TG 16:0_36:1

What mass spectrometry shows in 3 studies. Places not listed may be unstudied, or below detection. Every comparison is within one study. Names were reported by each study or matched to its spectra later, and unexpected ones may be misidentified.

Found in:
* N/TERT-1 cells (Homo sapiens)	1 study
* 786-O xenograft tumor (Homo sapiens with Mus musculus)	1 study
* EO771 cells (Mus musculus)	1 study

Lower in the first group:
* palmitoleic acid (5 µM, 2 days) vs DMSO [mouse EO771 breast cancer cells]: 3.7-fold (n=3)